**Metabolites in serum of sham-operated C57BL/6 mice, negative-mode LC-MS**

This is blood serum from C57BL/6 mice six weeks after a sham abdominal operation, the control for surgical removal of the gallbladder. The mice were fed an experimental diet only during the dark phase of a 12-hour light-dark cycle. Metabolites were profiled by untargeted reverse-phase LC-MS in negative ion mode, which favours acidic compounds such as fatty acids, lysophospholipids and bile acids.

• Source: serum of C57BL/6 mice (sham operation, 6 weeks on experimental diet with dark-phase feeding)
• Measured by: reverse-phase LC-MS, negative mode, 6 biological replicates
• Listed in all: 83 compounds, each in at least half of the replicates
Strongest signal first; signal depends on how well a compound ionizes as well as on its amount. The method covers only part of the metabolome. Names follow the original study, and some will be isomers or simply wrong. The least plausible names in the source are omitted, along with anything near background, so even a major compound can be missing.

LPC 16:0; Docosahexaenoic acid; LPC 18:2; Linoleic acid; LPC 18:1; LPC 18:0; LPC 22:6; LPE 22:6; LPC 20:4; LPE 20:4; LPE 18:2; LPC 16:1; Stearic acid; PC 16:0_18:2; LPC 20:5; LPE 16:0; LPE 18:0; LPC 20:3; PC 16:0_22:6; PC 16:0_20:3; LPE 18:1; Palmitoleic acid; 13-HODE; Ketoleucine; LPC 14:0; Adrenic acid; LPC 22:5.
LPC 17:0; PE O-16:1/22:6; Taurine; FA 22:5; LPE 20:3; FA 20:1; LPC 20:2; 2-Hydroxy-3-methylbutyric acid; Citric acid; N-Acetylleucine; LPC 20:1; FA 20:2; Taurocholic acid; 2-Hydroxyisocaproic acid; Deoxycholic acid; 12,13-DiHOME; Pyroglutamic acid; Azelaic acid; LPC 22:4; LPE 16:1; 3-Hydroxydecanoic acid; N-Acetylvaline; gamma-Glu-Leu; Allantoin; Malic acid; Glutamic acid; 3-Methyl-2-oxobutanoic acid.
PE 16:0_22:6; LPC 20:0; LPE 22:4; Gluconic acid; Pseudouridine; Glycerol 3-phosphate; Taurochenodeoxycholic acid; PE O-18:1/20:4; Myristic acid; LPA 16:0; PE O-18:0/22:6; PE 16:0_20:4; Tyrosine; Citrulline; Ascorbic acid; Ornithine; PC 16:0_18:3; PC 15:0_18:2; Suberic acid; FA 22:2; N-Acetylmethionine; Phenylpyruvic acid; N-Lactoyl-phenylalanine; Riboflavin; Daidzein; Arginine; Xanthosine.
2-Methylguanosine; MG 18:1.

Lysophosphatidylcholines and free polyunsaturated fatty acids such as docosahexaenoic and linoleic acid dominate the list, as expected for serum measured in negative mode. Taurine-conjugated bile acids (taurocholic and taurochenodeoxycholic acid) and deoxycholic acid, a secondary bile acid made by gut bacteria, are detected at lower levels. Daidzein is a soy isoflavone that comes from the diet.